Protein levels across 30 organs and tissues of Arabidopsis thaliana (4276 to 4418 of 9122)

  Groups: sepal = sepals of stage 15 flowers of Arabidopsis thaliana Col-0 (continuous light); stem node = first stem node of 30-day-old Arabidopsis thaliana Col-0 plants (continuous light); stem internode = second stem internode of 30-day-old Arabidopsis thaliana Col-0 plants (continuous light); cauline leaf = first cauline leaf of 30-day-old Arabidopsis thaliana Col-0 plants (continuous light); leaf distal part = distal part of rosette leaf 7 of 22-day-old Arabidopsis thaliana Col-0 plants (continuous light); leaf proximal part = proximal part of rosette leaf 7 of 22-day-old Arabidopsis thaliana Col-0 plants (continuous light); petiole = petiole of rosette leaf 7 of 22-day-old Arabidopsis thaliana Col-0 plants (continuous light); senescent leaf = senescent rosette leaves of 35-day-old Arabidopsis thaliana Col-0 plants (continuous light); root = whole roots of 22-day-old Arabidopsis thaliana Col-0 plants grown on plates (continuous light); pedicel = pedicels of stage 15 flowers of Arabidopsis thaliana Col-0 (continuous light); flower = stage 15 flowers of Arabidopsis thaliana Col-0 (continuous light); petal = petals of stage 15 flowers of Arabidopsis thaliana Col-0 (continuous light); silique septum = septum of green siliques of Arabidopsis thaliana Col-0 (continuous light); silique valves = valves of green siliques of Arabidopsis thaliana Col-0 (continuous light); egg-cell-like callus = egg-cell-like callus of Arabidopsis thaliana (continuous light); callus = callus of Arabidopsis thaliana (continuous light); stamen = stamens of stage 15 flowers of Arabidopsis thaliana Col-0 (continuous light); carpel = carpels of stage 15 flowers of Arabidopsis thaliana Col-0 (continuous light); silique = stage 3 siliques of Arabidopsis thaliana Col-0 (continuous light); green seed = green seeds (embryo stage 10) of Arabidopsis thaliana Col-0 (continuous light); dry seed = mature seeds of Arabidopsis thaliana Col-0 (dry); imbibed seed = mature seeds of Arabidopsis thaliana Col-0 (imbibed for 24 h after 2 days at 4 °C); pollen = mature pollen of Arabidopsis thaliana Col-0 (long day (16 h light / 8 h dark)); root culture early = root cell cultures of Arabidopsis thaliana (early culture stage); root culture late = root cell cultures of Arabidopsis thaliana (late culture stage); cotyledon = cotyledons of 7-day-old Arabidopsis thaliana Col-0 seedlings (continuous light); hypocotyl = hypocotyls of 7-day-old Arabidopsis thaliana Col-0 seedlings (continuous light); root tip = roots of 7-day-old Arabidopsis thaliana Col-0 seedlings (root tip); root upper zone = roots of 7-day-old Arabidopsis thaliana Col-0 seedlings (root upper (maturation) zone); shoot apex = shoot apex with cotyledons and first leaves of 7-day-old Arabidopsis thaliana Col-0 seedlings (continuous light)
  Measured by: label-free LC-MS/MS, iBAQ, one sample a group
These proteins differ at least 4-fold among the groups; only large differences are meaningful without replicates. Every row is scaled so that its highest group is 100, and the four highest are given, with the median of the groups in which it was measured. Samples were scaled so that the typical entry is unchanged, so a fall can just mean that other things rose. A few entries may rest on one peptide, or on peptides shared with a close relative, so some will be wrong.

PRA1F3 (PRA1 family protein F3) [Q9LIC6]: senescent leaf (100), sepal (59), cauline leaf (43), silique valves (43), median of 29 (9); RPS21B (Small ribosomal subunit protein eS21z) [Q9M337]: cotyledon (100), root tip (79), root culture early (77), leaf distal part (76), median of 30 (42); PP2AA3 (Serine/threonine-protein phosphatase 2A 65 kDa regulatory subunit A gamma isoform) [Q38951]: pollen (100), cauline leaf (56), egg-cell-like callus (51), senescent leaf (51), median of 30 (36); At2g40020 (Nucleolar histone methyltransferase-related protein) [AT2G40020]: sepal (100), hypocotyl (71), pedicel (70), silique septum (38), median of 29 (13); FRO7 (Ferric reduction oxidase 7, chloroplastic) [Q3KTM0]: silique valves (100), leaf proximal part (17), cauline leaf (16), cotyledon (11), median of 28 (2); MSBP2 (Membrane steroid-binding protein 2) [Q9M2Z4]: dry seed (100), silique septum (91), senescent leaf (84), imbibed seed (75), median of 30 (33); At4g40042 (Signal peptidase complex subunit 1) [AT4G40042]: pollen (100), green seed (69), stamen (51), imbibed seed (47), median of 30 (18); RTNLB13 (Reticulon-like protein B13) [O64837]: dry seed (100), imbibed seed (63), green seed (14), root culture early (3), median of 20 (<1); At1g27020 (2-oxoadipate dioxygenase/decarboxylase) [AT1G27020]: senescent leaf (100), petiole (50), hypocotyl (39), root (32), median of 27 (5); SPP3B (Probable sucrose-phosphatase 3b) [Q93XN8]: egg-cell-like callus (100), cotyledon (77), imbibed seed (51), shoot apex (32), median of 30 (6); CYP97C1 (Carotene epsilon-monooxygenase, chloroplastic) [Q6TBX7]: cauline leaf (100), cotyledon (84), leaf distal part (73), shoot apex (70), median of 30 (17); At3g22650 (Putative F-box protein At3g22650) [Q9LUJ6]: pollen (100), stamen (18), flower (3), petal (2), median of 23 (<1); MOCS2 (Molybdopterin synthase catalytic subunit) [O22827]: imbibed seed (100), dry seed (95), silique septum (74), silique valves (52), median of 30 (29); FMOGS-OX5 (Flavin-containing monooxygenase FMO GS-OX5) [A8MRX0]: silique septum (100), silique valves (64), root upper zone (50), sepal (43), median of 30 (23); MRS2-11 (Magnesium transporter MRS2-11, chloroplastic) [Q058N4]: cotyledon (100), leaf distal part (88), cauline leaf (87), shoot apex (81), median of 30 (26); UGT73B1 (UDP-glycosyltransferase 73B1) [Q8VZE9]: silique septum (100), green seed (86), hypocotyl (84), silique valves (81), median of 30 (7); AT2G45730: root culture early (100), root culture late (43), root upper zone (27), root tip (27), median of 30 (8); EXL3 (Protein EXORDIUM-like 3) [Q9FHM9]: callus (100), leaf proximal part (88), hypocotyl (78), egg-cell-like callus (76), median of 30 (37); ABCB28 (ABC transporter B family member 28) [Q8LPQ6]: silique valves (100), dry seed (98), cotyledon (85), cauline leaf (76), median of 30 (18); CDC48D (Cell division control protein 48 homolog D) [Q9SCN8]: dry seed (100), imbibed seed (91), root culture late (38), root culture early (36), median of 30 (3); At5g10830 ((thale cress) hypothetical protein) [AT5G10830]: root tip (100), root upper zone (84), root culture late (78), root culture early (68), median of 30 (10); CuAOgamma2 (Amine oxidase [copper-containing] gamma 2) [Q9M2B9]: senescent leaf (100), cauline leaf (94), callus (45), stem node (30), median of 30 (10); At1g07310 (Calcium-dependent lipid-binding (CaLB domain) family protein) [AT1G07310]: dry seed (100), imbibed seed (68), green seed (18), root culture late (16), median of 30 (6); SDR (Tropinone reductase homolog At2g29360) [Q9ZW19]: silique valves (100), leaf distal part (74), cauline leaf (72), petiole (65), median of 29 (25); OVA1 (Methionine--tRNA ligase, chloroplastic/mitochondrial) [Q9M2T9]: cotyledon (100), leaf proximal part (94), cauline leaf (78), root culture early (73), median of 30 (23); PATL6 (Patellin-6) [Q9SCU1]: egg-cell-like callus (100), silique (34), leaf proximal part (33), carpel (31), median of 30 (15); GAMMA-ADR (AP-1 complex subunit gamma-1) [Q84K16]: pollen (100), senescent leaf (56), imbibed seed (54), stem internode (52), median of 30 (36); RH9 (DEAD-box ATP-dependent RNA helicase 9, mitochondrial) [Q9LUW6]: root culture early (100), root tip (63), root upper zone (44), egg-cell-like callus (30), median of 29 (2); At5g46070 (Uncharacterized protein At5g46070) [AT5G46070]: egg-cell-like callus (100), dry seed (92), imbibed seed (80), carpel (70), median of 30 (42).
APY4 (Probable apyrase 4) [Q8H1D8]: stamen (100), root culture late (1), shoot apex (1), green seed (1), median of 26 (<1); At3g47590 (Alpha/beta-Hydrolases superfamily protein) [AT3G47590]: pollen (100), silique valves (91), stem node (84), stem internode (74), median of 30 (38); AGO5 (Protein argonaute 5) [Q9SJK3]: egg-cell-like callus (100), carpel (87), silique (63), flower (39), median of 30 (3); MCCB (Methylcrotonoyl-CoA carboxylase beta chain, mitochondrial) [Q9LDD8]: pollen (100), silique valves (90), silique septum (74), root culture late (65), median of 30 (38); At2g15220 (Plant basic secretory protein (BSP) family protein) [AT2G15220]: callus (100), root (91), root upper zone (81), senescent leaf (46), median of 26 (<1); PME12 (Probable pectinesterase/pectinesterase inhibitor 12) [O48711]: silique septum (100), senescent leaf (53), leaf proximal part (21), egg-cell-like callus (17), median of 30 (1); ATHB-9 (Homeobox-leucine zipper protein ATHB-9) [O04292]: pollen (100), stamen (34), root culture early (28), petal (25), median of 27 (15); AT3G09980: dry seed (100), stem node (62), silique valves (53), silique septum (52), median of 30 (19); AP3BA (AP3-complex subunit beta-A) [Q9M2T1]: leaf distal part (100), pedicel (85), stem node (58), stamen (55), median of 30 (12); AGL18 (Agamous-like MADS-box protein AGL18) [Q9M2K8]: imbibed seed (100), leaf proximal part (41), pollen (12), root culture early (11), median of 26 (<1); AGC1-5 (Serine/threonine-protein kinase AGC1-5) [Q9LTW5]: pollen (100), stamen (18), flower (3), petal (3), median of 29 (<1); At2g22400 (Uncharacterized protein At2g22400) [AT2G22400]: root culture early (100), egg-cell-like callus (52), root upper zone (49), carpel (47), median of 30 (20); AT5G42090: pollen (100), green seed (35), stem internode (29), root tip (28), median of 30 (16); At4g10000 (Thioredoxin family protein) [AT4G10000]: cauline leaf (100), senescent leaf (72), cotyledon (43), silique valves (43), median of 30 (7); AT1G42470: pollen (100), stamen (62), silique valves (52), petal (20), median of 30 (11); FKBP42 (Peptidyl-prolyl cis-trans isomerase FKBP42) [Q9LDC0]: pedicel (100), egg-cell-like callus (83), root culture early (42), root culture late (26), median of 30 (11); At1g64680 (At1g64680) [AT1G64680]: cauline leaf (100), cotyledon (64), silique valves (62), leaf proximal part (48), median of 26 (6); At5g58005 (Cytochrome c oxidase, subunit Vib family protein) [AT5G58005]: silique septum (100), pollen (78), pedicel (48), silique (47), median of 30 (7); LPA2 (Protein LPA2) [F4KDA6]: cauline leaf (100), cotyledon (69), pedicel (59), shoot apex (54), median of 27 (21); At5g17670 (GPI inositol-deacylase) [AT5G17670]: cauline leaf (100), cotyledon (82), leaf distal part (67), leaf proximal part (58), median of 29 (10); PUX8 (Plant UBX domain-containing protein 8) [F4JPR7]: imbibed seed (100), dry seed (99), egg-cell-like callus (74), root culture late (62), median of 30 (24); rpl33 (Large ribosomal subunit protein bL33c) [P56796]: leaf distal part (100), pedicel (98), leaf proximal part (85), shoot apex (79), median of 22 (10); At2g27140 (At2g27140) [AT2G27140]: stem node (100), stem internode (81), silique septum (73), root (37), median of 30 (11); At5g27390 (PsbP C-terminal domain-containing protein) [AT5G27390]: cauline leaf (100), imbibed seed (75), silique valves (59), leaf distal part (56), median of 29 (17); MPK4 (Mitogen-activated protein kinase 4) [Q39024]: leaf proximal part (100), cauline leaf (86), stem node (79), leaf distal part (73), median of 30 (39); AHG1 (Probable protein phosphatase 2C 75) [Q9FLI3]: dry seed (100), imbibed seed (69), root upper zone (1), leaf distal part (1), median of 20 (<1); AT4G29260: root culture late (100), silique septum (79), silique valves (77), senescent leaf (76), median of 30 (41); At5g13140 (Pollen Ole e 1 allergen and extensin family protein) [AT5G13140]: petal (100), stamen (49), shoot apex (46), leaf distal part (35), median of 29 (22); SCPL26 (Serine carboxypeptidase-like 26) [Q9ZQQ0]: senescent leaf (100), hypocotyl (96), silique valves (87), sepal (80), median of 30 (57).
SBT2.1 (Subtilisin-like protease SBT2.1) [Q9SA75]: dry seed (100), imbibed seed (65), silique septum (37), callus (35), median of 30 (9); KIN14A (Kinesin-like protein KIN-14A) [Q9LX99]: cotyledon (100), cauline leaf (77), leaf distal part (68), shoot apex (63), median of 30 (13); ATS3A (Embryo-specific protein ATS3A) [Q681K2]: silique valves (100), silique septum (95), stem internode (85), root upper zone (85), median of 30 (36); At5g38910 (Putative germin-like protein subfamily 1 member 9) [Q9FMB0]: root upper zone (100), root (65), silique valves (4), root tip (3), median of 9 (3); BRO1 (Vacuolar-sorting protein BRO1) [F4HXZ1]: imbibed seed (100), dry seed (95), pollen (92), green seed (67), median of 30 (37); AT5G54870: silique valves (100), silique septum (68), petal (36), senescent leaf (34), median of 30 (12); ATARFC1 [AT3G22950]: pollen (100), root culture early (79), petiole (73), root tip (73), median of 30 (50); At1g24350 (AT1G24350 protein) [AT1G24350]: pollen (100), silique septum (21), flower (16), root tip (13), median of 26 (8); RABA4D (Ras-related protein RABA4d) [Q9LH50]: pollen (100), stamen (10), senescent leaf (3), pedicel (3), median of 22 (<1); CYP51G1 (Sterol 14-demethylase) [Q9SAA9]: root culture early (100), root tip (94), egg-cell-like callus (67), root (60), median of 30 (39); At5g11700 (Uncharacterized protein At5g11700) [AT5G11700]: imbibed seed (100), dry seed (17), senescent leaf (11), leaf proximal part (11), median of 30 (5); SPH21 (S-protein homolog 21) [Q9LW22]: pollen (100), stamen (14), flower (2), petal (1), median of 15 (<1); MTN1 (5'-methylthioadenosine nucleosidase) [Q9T0I8]: root (100), root upper zone (91), root tip (88), stem node (81), median of 30 (41); VAC14 (Protein VAC14 homolog) [Q9ZU97]: pollen (100), imbibed seed (46), dry seed (45), stamen (32), median of 30 (18); LSM5 (Sm-like protein LSM5) [Q9FKB0]: pollen (100), dry seed (86), egg-cell-like callus (59), root culture early (26), median of 29 (11); NSH3 (Nucleoside hydrolase 3) [Q8RY23]: silique valves (100), egg-cell-like callus (78), root upper zone (77), root tip (40), median of 30 (11); EMB1796 (Pentatricopeptide repeat-containing protein At3g49240, mitochondrial) [Q9M3A8]: egg-cell-like callus (100), callus (41), root culture late (38), root culture early (33), median of 30 (12); XI-J (Myosin-16) [Q9M2K0]: pollen (100), stamen (16), flower (4), petal (3), median of 30 (<1); MKK1 (Mitogen-activated protein kinase kinase 1) [Q94A06]: leaf proximal part (100), cauline leaf (79), leaf distal part (49), callus (43), median of 30 (20); At1g04850 (UBA domain-containing protein) [AT1G04850]: egg-cell-like callus (100), root culture early (70), root tip (60), silique septum (59), median of 30 (44); E1-BETA-2 (Pyruvate dehydrogenase E1 component subunit beta-3, chloroplastic) [O64688]: green seed (100), cotyledon (40), hypocotyl (32), shoot apex (29), median of 30 (17); MORF1 (Multiple organellar RNA editing factor 1, mitochondrial) [O49429]: dry seed (100), callus (82), root culture early (76), egg-cell-like callus (71), median of 30 (18); CYP709B1 (Cytochrome P450 709B1) [Q9ASR3]: silique septum (100), green seed (31), imbibed seed (6), silique (5), median of 26 (<1); SCPL42 (Serine carboxypeptidase-like 42) [Q9FH05]: silique valves (100), dry seed (97), silique septum (92), imbibed seed (79), median of 30 (40); At1g61900 (Uncharacterized GPI-anchored protein At1g61900) [Q8GUI4]: root culture early (100), dry seed (94), root culture late (77), petal (70), median of 30 (39); SPPA (Serine protease SPPA, chloroplastic) [Q9C9C0]: cauline leaf (100), silique valves (93), cotyledon (92), senescent leaf (82), median of 30 (28); At5g05200 (Uncharacterized aarF domain-containing protein kinase At5g05200, chloroplastic) [Q9ASX5]: silique valves (100), senescent leaf (98), cotyledon (75), sepal (63), median of 30 (15); UPL2 (E3 ubiquitin-protein ligase UPL2) [Q8H0T4]: egg-cell-like callus (100), imbibed seed (65), pollen (52), dry seed (50), median of 30 (25); At2g16760 (Calcium-dependent phosphotriesterase superfamily protein) [AT2G16760]: petal (100), green seed (81), stamen (69), root upper zone (37), median of 30 (6).
URH2 (Probable uridine nucleosidase 2) [Q8LAC4]: root tip (100), root culture early (84), pollen (72), root upper zone (69), median of 30 (32); At4g30600 (AT4g30600/F17I23_60) [AT4G30600]: pollen (100), green seed (60), stamen (52), egg-cell-like callus (43), median of 30 (12); GAE2 (UDP-glucuronate 4-epimerase 2) [Q9LPC1]: pollen (100), stamen (31), imbibed seed (18), petal (8), median of 30 (2); AMPD (AMP deaminase) [O80452]: root culture early (100), callus (85), root culture late (70), pollen (58), median of 30 (34); SYCO (Cysteine--tRNA ligase, chloroplastic/mitochondrial) [F4IPY2]: cauline leaf (100), cotyledon (79), shoot apex (65), leaf distal part (64), median of 30 (15); COG5 (Conserved oligomeric Golgi complex subunit 5) [Q9C9V9]: pollen (100), green seed (40), root tip (30), imbibed seed (27), median of 30 (20); At2g37240 (Thioredoxin-like protein AAED1, chloroplastic) [Q9ZUU2]: cotyledon (100), cauline leaf (68), leaf proximal part (58), shoot apex (46), median of 30 (9); At5g14240 (Uncharacterized protein At5g14240) [AT5G14240]: pollen (100), root tip (37), root culture early (29), stamen (23), median of 30 (15); At4g32105 ((thale cress) hypothetical protein) [AT4G32105]: green seed (100), stamen (78), silique septum (65), imbibed seed (57), median of 16 (4); HIPP26 (Heavy metal-associated isoprenylated plant protein 26) [Q9SZN7]: silique valves (100), stem internode (98), silique septum (93), stem node (92), median of 29 (33); At1g48110 (Uncharacterized protein At1g48110) [AT1G48110]: dry seed (100), cotyledon (21), cauline leaf (18), leaf distal part (18), median of 30 (9); CYB561A (Transmembrane ascorbate ferrireductase 1) [Q8L856]: root (100), root upper zone (92), senescent leaf (92), leaf proximal part (66), median of 30 (45); ATAB2 (Protein TAB2 homolog, chloroplastic) [Q9SFB3]: cotyledon (100), shoot apex (51), leaf distal part (41), leaf proximal part (37), median of 30 (3); PUR2 (Phosphoribosylamine--glycine ligase, chloroplastic) [P52420]: cotyledon (100), leaf proximal part (84), cauline leaf (78), root culture early (76), median of 30 (36); At2g30170 (Probable protein phosphatase 2C 26) [O64730]: cotyledon (100), cauline leaf (86), leaf proximal part (68), leaf distal part (62), median of 30 (9); SETH3 (Probable arabinose 5-phosphate isomerase) [Q9M1T1]: pollen (100), root culture early (18), cotyledon (15), shoot apex (15), median of 30 (5); TIM50 (Mitochondrial import inner membrane translocase subunit TIM50) [Q8VYE2]: root culture early (100), callus (79), egg-cell-like callus (76), root upper zone (65), median of 30 (30); HIPP27 (Heavy metal-associated isoprenylated plant protein 27) [Q67ZW1]: leaf distal part (100), imbibed seed (97), dry seed (84), silique septum (58), median of 21 (7); NAP1;3 (Nucleosome assembly protein 1;3) [Q94K07]: pedicel (100), root tip (98), root culture early (93), root (89), median of 30 (53); ABCD1 (ABC transporter D family member 1) [Q94FB9]: pollen (100), stamen (33), imbibed seed (26), petal (22), median of 30 (9); PTEN2A (Phosphatidylinositol 3,4,5-trisphosphate 3-phosphatase and protein-tyrosine-phosphatase PTEN2A) [Q9LT75]: pollen (100), imbibed seed (74), green seed (63), dry seed (60), median of 30 (34); LHT1 (Lysine histidine transporter 1) [Q9FKS8]: senescent leaf (100), root culture late (32), cauline leaf (29), silique valves (24), median of 28 (6); At2g19385 (At2g19385) [AT2G19385]: root culture early (100), root culture late (31), egg-cell-like callus (23), shoot apex (21), median of 29 (5); At1g15730 (At1g15730/F7H2_7) [AT1G15730]: cotyledon (100), leaf distal part (82), shoot apex (79), leaf proximal part (57), median of 30 (10); At5g07360 (Amidase family protein) [AT5G07360]: imbibed seed (100), dry seed (71), silique septum (31), silique valves (25), median of 30 (8); At1g65230 (Transmembrane protein, putative (DUF2358)) [AT1G65230]: cauline leaf (100), cotyledon (90), leaf proximal part (66), leaf distal part (65), median of 24 (11); At1g74640 (Alpha/beta-Hydrolases superfamily protein) [AT1G74640]: cotyledon (100), shoot apex (51), cauline leaf (51), leaf distal part (50), median of 29 (12); At5g40382 (Putative cytochrome c oxidase subunit 5C-4) [Q9FNE0]: dry seed (100), imbibed seed (44), green seed (<1), hypocotyl (<1), median of 9 (<1); PFD4 (Prefoldin subunit 4) [Q9M4B5]: dry seed (100), root culture early (59), pollen (55), egg-cell-like callus (45), median of 30 (22).
CYP704A2 [AT2G45510]: imbibed seed (100), dry seed (92), green seed (11), root (10), median of 30 (1); SDR2b (Short-chain dehydrogenase/reductase 2b) [Q9ZUH5]: egg-cell-like callus (100), stem internode (54), leaf distal part (49), silique septum (49), median of 30 (29); At1g21770 (Acyl-CoA N-acyltransferases (NAT) superfamily protein) [AT1G21770]: dry seed (100), imbibed seed (79), leaf distal part (58), silique valves (56), median of 30 (26); ILL1 (IAA-amino acid hydrolase ILR1-like 1) [P54969]: green seed (100), silique valves (56), silique septum (52), stem node (49), median of 30 (23); SSL3 (Protein STRICTOSIDINE SYNTHASE-LIKE 3) [Q8VWF6]: green seed (100), silique valves (73), pollen (63), silique septum (50), median of 30 (29); PEX14 (Peroxisomal membrane protein PEX14) [Q9FXT6]: imbibed seed (100), dry seed (90), cotyledon (74), green seed (48), median of 30 (34); At5g09310 (Probable gamma-secretase subunit PEN-2) [Q9FY84]: cauline leaf (100), silique valves (42), cotyledon (24), shoot apex (19), median of 16 (3); At2g24440 ((thale cress) hypothetical protein) [AT2G24440]: imbibed seed (100), green seed (64), dry seed (51), silique septum (44), median of 30 (11); At1g74320 (Probable choline kinase 2) [Q8L518]: pollen (100), dry seed (22), stamen (14), root culture early (14), median of 30 (4); At5g20400 ((thale cress) hypothetical protein) [AT5G20400]: root culture early (100), root culture late (74), root tip (73), root upper zone (39), median of 27 (4); At4g34150 (At4g34150) [AT4G34150]: senescent leaf (100), pollen (91), silique valves (70), sepal (67), median of 30 (29); At1g33811 (GDSL esterase/lipase At1g33811) [Q8L5Z1]: leaf distal part (100), shoot apex (84), sepal (81), cauline leaf (76), median of 28 (6); At4g02480 (Uncharacterized protein At4g02480) [AT4G02480]: root culture early (100), root culture late (54), root tip (33), green seed (32), median of 30 (16); AHL3 (AT-hook motif nuclear-localized protein 3) [Q9SB31]: callus (100), egg-cell-like callus (72), root culture early (67), root culture late (65), median of 30 (24); VTE6 (Protein VTE6, chloroplastic) [Q9SYM0]: leaf proximal part (100), cauline leaf (63), cotyledon (46), leaf distal part (39), median of 29 (15); CBSDUF3 (DUF21 domain-containing protein At2g14520) [Q9ZQR4]: imbibed seed (100), dry seed (90), green seed (17), sepal (7), median of 30 (4); At5g59390 (XH/XS domain-containing protein) [AT5G59390]: egg-cell-like callus (100), root culture late (23), root culture early (18), carpel (16), median of 30 (<1); GMD1 (GDP-mannose 4,6 dehydratase 1) [Q9SNY3]: root tip (100), pollen (41), root (21), root upper zone (17), median of 24 (1); BAT1 (Brassinosteroid-related acyltransferase 1) [Q9SZ58]: root culture late (100), root tip (22), root upper zone (22), root culture early (19), median of 27 (<1); QUA3 (Probable pectin methyltransferase QUA3) [Q93W95]: pollen (100), petiole (61), green seed (59), root tip (52), median of 30 (33); HO1 (Heme oxygenase 1, chloroplastic) [O48782]: leaf distal part (100), leaf proximal part (86), cotyledon (63), petiole (58), median of 30 (19); At5g58110 (AT5g58110/k21l19_90) [AT5G58110]: egg-cell-like callus (100), root tip (75), pollen (67), carpel (43), median of 30 (18); AT3G47090: cotyledon (100), silique (2), silique valves (<1), petiole (<1), median of 16 (<1); AAPT1 (Choline/ethanolaminephosphotransferase 1) [O82567]: root culture early (100), silique septum (46), silique valves (40), shoot apex (30), median of 30 (18); At5g52980 (ATPase, vacuolar ER assembly factor, Vma12) [AT5G52980]: pollen (100), sepal (20), silique septum (8), root culture late (6), median of 29 (1); VHA-a1 (V-type proton ATPase subunit a1) [Q8RWZ7]: pollen (100), stamen (31), cauline leaf (28), root tip (24), median of 30 (14); HISN2 (Histidine biosynthesis bifunctional protein hisIE, chloroplastic) [O82768]: cotyledon (100), cauline leaf (100), shoot apex (84), callus (80), median of 30 (39).